# Glu-Tyr

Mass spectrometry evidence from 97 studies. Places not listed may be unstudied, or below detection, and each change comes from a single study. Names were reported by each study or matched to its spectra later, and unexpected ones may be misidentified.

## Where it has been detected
* feces (Mus musculus) | 14 studies
* blood serum (Mus musculus) | 8 studies
* feces (Homo sapiens) | 6 studies
* rumen fluid (Bos taurus) | 3 studies
* colon contents (Mus musculus) | 3 studies
* blood serum (Rattus norvegicus) | 3 studies
* cecal contents (Gallus gallus) | 2 studies
* saliva (Homo sapiens) | 2 studies
* liver (Mus musculus) | 2 studies
* colon (Mus musculus) | 2 studies
* intestinal contents (Acrossocheilus fasciatus) | 1 study
* whole body (Anopheles coluzzii with Plasmodium falciparum) | 1 study
* hemolymph (Apis mellifera) | 1 study
* liver (Aquarana catesbeiana) | 1 study
* polyp (Aurelia coerulea) | 1 study
* polyp (Aurelia coerulea with Bacillus paramycoides) | 1 study
* fruiting body (Auricularia heimuer) | 1 study
* cultured cells (Bacillus siamensis) | 1 study
* jejunum (Bos grunniens) | 1 study
* jejunum (Bos grunniens with Escherichia coli) | 1 study
* jejunum (Bos grunniens with Escherichia coli with Pediococcus pentosaceus) | 1 study
* rectal contents (Bos taurus) | 1 study
* blood serum (Bos taurus) | 1 study
* feces (Bos taurus) | 1 study
* leaf (Camellia sinensis) | 1 study
* inflorescence (Cannabis sativa) | 1 study
* skeletal muscle (Capra hircus) | 1 study
* rumen fluid (Capra hircus) | 1 study
* cultured cells (Chlorella) | 1 study
* sperm (Crassostrea gigas) | 1 study
* oocytes (Crassostrea gigas) | 1 study
* root (Cucurbita pepo) | 1 study
* bulbil (Dioscorea polystachya) | 1 study
* hepatopancreas (Eriocheir sinensis) | 1 study
* blood plasma (Gallus gallus) | 1 study
* cecum (Gallus gallus) | 1 study
* jejunal contents (Gallus gallus) | 1 study
* liver (Gallus gallus) | 1 study
* cultured cells (Hannaella zeae) | 1 study
* blood plasma (Homo sapiens) | 1 study
* colorectal tumor (Homo sapiens) | 1 study
* HepG2 cells (Homo sapiens) | 1 study
* blood serum (Homo sapiens) | 1 study
* Hep3B cells (Homo sapiens) | 1 study
* A2780/DDP cells (Homo sapiens) | 1 study
* urine (Homo sapiens) | 1 study
* intestinal contents (Micropterus salmoides) | 1 study
* tumor-associated macrophages (Mus musculus) | 1 study
* cecal contents (Mus musculus) | 1 study
* hepatocellular carcinoma (Mus musculus) | 1 study
* colonic contents (Mus musculus) | 1 study
* stomach (Mus musculus) | 1 study
* NIH-3T3 cells (Mus musculus) | 1 study
* leaf (Nicotiana tabacum) | 1 study
* mycelium (Penicillium italicum) | 1 study
* feces (Rattus norvegicus) | 1 study
* esophagus (Rattus norvegicus) | 1 study
* blood plasma (Rattus norvegicus) | 1 study
* cecal contents (Rattus norvegicus) | 1 study
* cultured cells (Streptomyces virginiae) | 1 study
* jejunum (Sus scrofa) | 1 study
* mycelium (Verticillium dahliae) | 1 study
* fermented vegetable (microbial community with Brassica napus with Allium chrysanthum) | 1 study

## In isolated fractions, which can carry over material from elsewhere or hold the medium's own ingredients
* cultured cells, culture medium (Enterococcus faecium) | 1 study
* cultured cells, culture medium (Lacticaseibacillus rhamnosus) | 1 study
* cultured cells, culture medium (Myxococcus xanthus) | 1 study

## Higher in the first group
* cisplatin (10 µM, 24 h) vs control — cisplatin-resistant human A2780/DDP ovarian cancer cells — 3.7× (n=3)
* confrontation culture with fungal pathogen vs KH13 grown alone — mycelium of Streptomyces strain KH13 (Streptomyces virginiae) scraped from CPDA plates — 12× (n=3)
* Sphingomonas paucimobilis-conditioned vs uninoculated LB medium — LB broth culture supernatant for Sphingomonas paucimobilis — 4.4× (n=3)
* antibiotic treatment vs none, both PRV-infected (2 dpi) — feces of mice — 2.1× (n=4)
* fermentation day 15 vs day 0 — Huang Suan fermented vegetable made from young rapeseed pods and Allium chrysanthum — 1.6× (n=3)
* phenanthrene-9,10-dione (2 h) vs DMSO vehicle — human Hep-G2 hepatoblastoma cells — 1.5× (n=4)
* FCCP (2 h) vs DMSO vehicle — human Hep-G2 hepatoblastoma cells — 1.9× (n=4)
* menadione (2 h) vs DMSO vehicle — human Hep-G2 hepatoblastoma cells — 1.9× (n=4)
* mevastatin (2 h) vs DMSO vehicle — human Hep-G2 hepatoblastoma cells — 1.6× (n=4)
* antimycin A (2 h) vs DMSO vehicle — human Hep-G2 hepatoblastoma cells — 4.5× (n=4)
* 200 mM NaCl vs water (1 day) — roots of Cucurbita pepo cv. Xinhu 105 seedlings — 2× (n=3)
* low-protein high-oil substitution line vs Suinong14 — seeds of Glycine max at late maturity (100 days) — 3.5× (n=6)

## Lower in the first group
* expansion stage (115 days) vs initiation stage (70 days) — bulbils of field-grown Tiegun yam (Dioscorea polystachya) — 8.3× (n=6)
* DSS-induced colitis vs healthy — colonic contents of male C57BL/6 mice — 2.3× (n=8)
* dietary Cetobacterium somerae LY-01 vs none, both on a high-fat diet — intestinal contents of largemouth bass (Micropterus salmoides) — 1.7× (n=6)